gamma-Glu-Phe

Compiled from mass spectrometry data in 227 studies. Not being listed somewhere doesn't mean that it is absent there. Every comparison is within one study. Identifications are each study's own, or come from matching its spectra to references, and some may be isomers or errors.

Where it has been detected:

- blood serum (Mus musculus) | 30 studies
- blood plasma (Homo sapiens) | 22 studies
- feces (Mus musculus) | 20 studies
- blood serum (Homo sapiens) | 15 studies
- feces (Homo sapiens) | 13 studies
- blood plasma (Mus musculus) | 10 studies
- liver (Mus musculus) | 9 studies
- cecal contents (Mus musculus) | 6 studies
- urine (Homo sapiens) | 5 studies
- colon contents (Mus musculus) | 5 studies
- blood serum (Rattus norvegicus) | 5 studies
- feces (Rattus norvegicus) | 3 studies
- blood serum (Bos taurus) | 2 studies
- blood serum (Gallus gallus) | 2 studies
- saliva (Homo sapiens) | 2 studies
- intestinal contents (Larimichthys crocea) | 2 studies
- intestinal contents (Mus musculus) | 2 studies
- brain (Mus musculus) | 2 studies
- blood plasma (Rattus norvegicus) | 2 studies
- salivary gland (Aedes aegypti) | 1 study
- taproot (Beta vulgaris) | 1 study
- liver (Bos grunniens) | 1 study
- rumen fluid (Bos grunniens) | 1 study
- rectal contents (Bos taurus) | 1 study
- MDBK cells (Bos taurus) | 1 study
- feces (Bos taurus) | 1 study
- blood plasma (Canis lupus familiaris) | 1 study
- blood serum (Capra hircus) | 1 study
- antler tip mesenchyme (Cervus nippon) | 1 study
- leaf (Chimonobambusa quadrangularis) | 1 study
- cultured cells (Chlorella) | 1 study
- plant-based burger (Cicer arietinum with Beta vulgaris with Daucus carota with Allium cepa with Allium sativum with Avena sativa with Manihot esculenta) | 1 study
- hepatopancreas (Eriocheir sinensis) | 1 study
- cultured cells (Escherichia coli) | 1 study
- blood serum (Felis catus) | 1 study
- lung (Gallus gallus) | 1 study
- lung (Gallus gallus with Avian orthoavulavirus 1) | 1 study
- blood plasma (Gallus gallus) | 1 study
- intestinal contents (Gallus gallus) | 1 study
- cecal contents (Gallus gallus) | 1 study
- cecum (Gallus gallus) | 1 study
- jejunal contents (Gallus gallus) | 1 study
- subcutaneous adipose tissue (Gallus gallus domesticus) | 1 study
- tuber (Gastrodia elata with Heyndrickxia coagulans) | 1 study
- leaf (Ginkgo biloba) | 1 study
- cultured cells (Hannaella zeae) | 1 study
- HEK293 cells (Homo sapiens) | 1 study
- colostrum (Homo sapiens) | 1 study
- stomach (Homo sapiens) | 1 study
- skin fibroblasts (Homo sapiens) | 1 study
- seminal plasma (Homo sapiens) | 1 study
- kidney (Homo sapiens) | 1 study
- vitreous humor (Homo sapiens) | 1 study
- gastric cancer cell lines (Homo sapiens) | 1 study
- corneal epithelial cells (Homo sapiens) | 1 study
- corneal epithelial cells (Homo sapiens with Panax notoginseng) | 1 study
- AGS cells (Homo sapiens) | 1 study
- breast (Homo sapiens) | 1 study
- nasal lavage fluid (Homo sapiens) | 1 study
- sputum (Homo sapiens) | 1 study
- PC-3M cells (Homo sapiens) | 1 study
- skin (Homo sapiens) | 1 study
- patient-derived xenograft tumor (Homo sapiens with Mus musculus) | 1 study
- breast tumor (Homo sapiens) | 1 study
- MCF-7 cells (Homo sapiens) | 1 study
- MDA-MB-231 cells (Homo sapiens) | 1 study
- glioblastoma xenograft (Homo sapiens with Mus musculus) | 1 study
- pancreas (Homo sapiens) | 1 study
- Panc 10.05 cells (Homo sapiens) | 1 study
- ISE6 cells (Ixodes scapularis) | 1 study
- ISE6 cells (Ixodes scapularis with Anaplasma phagocytophilum) | 1 study
- ISE6 cells (Ixodes scapularis with Borrelia burgdorferi) | 1 study
- ISE6 cells (Ixodes scapularis with Rickettsia buchneri) | 1 study
- seed (Medicago truncatula) | 1 study
- fine root (Medicago x varia) | 1 study
- lung (Mus musculus) | 1 study
- tumor-associated macrophages (Mus musculus) | 1 study
- feces (Mus musculus with Rhizopus microsporus) | 1 study
- hepatocellular carcinoma (Mus musculus) | 1 study
- gastrocnemius muscle (Mus musculus) | 1 study
- intestine (Mus musculus) | 1 study
- liver tumor (Mus musculus) | 1 study
- colorectal tumor (Mus musculus) | 1 study
- subcutaneous adipose tissue (Mus musculus) | 1 study
- colonic contents (Mus musculus) | 1 study
- gut contents (Mus musculus) | 1 study
- stomach (Mus musculus) | 1 study
- kidney (Mus musculus) | 1 study
- lens fiber cells (Mus musculus) | 1 study
- embryonic stem cells (Mus musculus) | 1 study
- prostate (Mus musculus) | 1 study
- placenta (Mus musculus) | 1 study
- fetal serum (Mus musculus) | 1 study
- embryonic fibroblasts (Mus musculus) | 1 study
- peritoneal macrophages (Mus musculus) | 1 study
- striatum (Mus musculus) | 1 study
- root (Nicotiana tabacum) | 1 study
- feces (Ovis aries) | 1 study
- blood serum (Ovis aries) | 1 study
- mycelium (Penicillium italicum) | 1 study
- hemolymph (Plagiodera versicolora) | 1 study
- cecal content (Rattus norvegicus) | 1 study
- liver (Rattus norvegicus) | 1 study
- intestinal contents (Rattus norvegicus) | 1 study
- cultured cells (Saccharomyces cerevisiae) | 1 study
- liver (Silurus meridionalis) | 1 study
- leaf (Solanum lycopersicum) | 1 study
- leaf (Solanum tuberosum) | 1 study
- shoot (Solanum tuberosum) | 1 study
- blood serum (Sus scrofa) | 1 study
- biceps femoris muscle (Sus scrofa) | 1 study
- feces (Trachemys scripta elegans) | 1 study
- grain (Triticum aestivum) | 1 study
- fine root (Vicia cracca) | 1 study
- cultured cells (microbial community) | 1 study
- fermented vegetable (microbial community with Brassica napus with Allium chrysanthum) | 1 study
- supragingival dental plaque (microbial community with Homo sapiens) | 1 study

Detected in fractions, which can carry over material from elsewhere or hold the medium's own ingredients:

- leaf, nanovesicles (Eruca vesicaria subsp. sativa) | 1 study
- gastric cancer organoids, culture medium (Homo sapiens) | 1 study
- Caco-2 cells, culture medium (Homo sapiens) | 1 study
- MSIE cells, culture medium (Mus musculus) | 1 study
- hydroponic culture solution, root exudates (Pseudostellaria heterophylla) | 1 study
- hydroponic culture solution, root exudates (Pseudostellaria heterophylla with Peucedanum praeruptorum) | 1 study
- cultured cells, culture medium (Saccharomyces cerevisiae) | 1 study

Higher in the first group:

- fasting blood serum from adults; diabetic kidney disease vs controls: 1.5× (n=8)
- serum of adult sepsis patients; carbapenem-susceptible K. pneumoniae sepsis vs culture-negative sepsis: 1.5× (n=15)
- human serum; chronic kidney disease vs healthy: 3× (n=9)
- mid-brain segment including basal ganglia of C57BL/6 mice; postnatal day 56 vs postnatal day 21, vehicle-treated: 1.5× (n=6)
- immortalized mouse embryonic fibroblasts (Pkm2 floxed, Cre-ER); Pkm2 knockout (4-hydroxytamoxifen-induced Cre-ER) vs wild type: 1.6× (n=4)
- feces of mice; antibiotic treatment vs none, both PRV-infected (2 dpi): 3.3× (n=4)
- Huang Suan fermented vegetable made from young rapeseed pods and Allium chrysanthum; fermentation day 5 vs day 0: 4.1× (n=3)
- Huang Suan fermented vegetable made from young rapeseed pods and Allium chrysanthum; fermentation day 15 vs day 0: 4.1× (n=3)
- Huang Suan fermented vegetable made from young rapeseed pods and Allium chrysanthum; fermentation day 20 vs day 0: 3.5× (n=3)
- dorsolateral prostate lobes of 24-week-old FVB mice; Hi-MYC vs wild type, both on high-fat diet: 1.7× (n=6)
- roots of Nicotiana tabacum plants grown in rhizoboxes; chemical plus organic fertilizer vs chemical fertilizer alone: 1.8× (n=3)
- seminal plasma of men; gonadotropin-treated idiopathic hypogonadotropic hypogonadism vs healthy: 3.8× (n=13)
- taproots of greenhouse-grown sugarbeet (Beta vulgaris) plants; 120 d storage at 12 °C vs at harvest: 3× (n=6)
- taproots of greenhouse-grown sugarbeet (Beta vulgaris) plants; storage at 12 °C vs 5 °C, both for 120 d: 2.3× (n=6)

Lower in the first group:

- blood serum of male C57BL/6 mice; A. muciniphila and L. johnsonii extracellular vesicles vs none, both with ochratoxin A: 1.7× (n=6)
- blood serum of LPS-treated mice; high-fat diet vs normal diet, both with LPS: 2.2× (n=6)
- thioglycolate-elicited peritoneal macrophages of mice, adherence-purified in culture; M1 polarization with LPS ± IFN-γ (12 h) vs unpolarized, both after GABA: 11× (n=6)
- skin biopsies from the lower leg of older human adults; acute wound edge day 1 vs unwounded skin: 2.8× (n=13)
- skin biopsies from the lower leg of older human adults; acute wound edge day 7 vs unwounded skin: 2.6× (n=13)

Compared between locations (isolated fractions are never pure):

- Arrhenatherum elatius; leaf vs fine root: 13× higher (n=24)
- Vicia cracca; leaf vs fine root: 7.6× lower (n=30)